**Metabolites in feces of untreated laboratory mice (LC-MS, positive ion mode)**

Fecal pellets from healthy, untreated control mice were extracted in cold methanol and analysed by untargeted reverse-phase LC-MS in positive ion mode, which favours amines, amino acids, nucleobases and choline-containing lipids.

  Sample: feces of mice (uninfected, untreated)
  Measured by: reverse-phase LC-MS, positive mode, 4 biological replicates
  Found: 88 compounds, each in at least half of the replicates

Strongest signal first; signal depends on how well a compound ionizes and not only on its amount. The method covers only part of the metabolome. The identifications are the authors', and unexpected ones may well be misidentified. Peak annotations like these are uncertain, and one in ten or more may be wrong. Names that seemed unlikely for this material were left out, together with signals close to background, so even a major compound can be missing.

Urobilin; Isoleucine; LPC 18:2; Ribose; LPE 16:0; Guanine; Indole-3-carboxaldehyde; Deoxyadenosine; Cholic acid; LPC 16:0.
Pyroglutamic acid; 12,13-DiHOME; Glutamic acid; Kynurenic acid; Tyr-Leu; Tryptophan; Urocanic acid; Palmitoylethanolamide; Cytosine; Histamine.
Pipecolic acid; N-Acetylneuraminic acid; Cytidine; Leu-Pro; Phe-Pro; 5-Hydroxyindoleacetic acid; Thymine; LPC 18:1; LPE 18:1; Biliverdin.
Bilirubin; 1-Methylguanine; MG 16:0; LPC 18:3; Phytosphingosine; Sphinganine; 13-HODE; LPC 15:0; Guanosine; Oleic acid.
LPC 14:0; N-Acetylcadaverine; Cholest-4-en-3-one; Glycitein; 1-Methyladenine; Daidzein; LPC 16:1; PC 16:0_18:1; PC 18:0_20:4; CAR 12:0.
LPC 17:0; Phe-Ile; MG 18:2; SM 18:1;O2/16:0; PC 16:0_18:2; Arg-Ile; Creatinine; PC 18:1_18:1; LPC 20:4; DG 16:0_18:3.
CAR 18:1; Pyridoxine; N-Acetylputrescine; Val-Ile; Coproporphyrin III; Tyramine; Dimethylarginine; N-Acetylgalactosamine; CAR 16:1; His-Leu.
His-Ile; Ile-Arg; Glycerophosphocholine; Protoporphyrin IX; gamma-Glu-Phe; CAR 14:0; N6,N6,N6-Trimethyllysine; LPC 20:3; Arg-Leu; Arg-Phe.
Soyasaponin I; LPC 22:6; CAR 4:0; Leu-Gln; Glutamine; 1-Methylnicotinamide; CAR 5:0; Val-Val.

Urobilin, formed by gut bacteria from bilirubin, tops the list, followed by isoleucine and LPC 18:2. Soy isoflavones daidzein and glycitein and soyasaponin I come from the plant-based chow.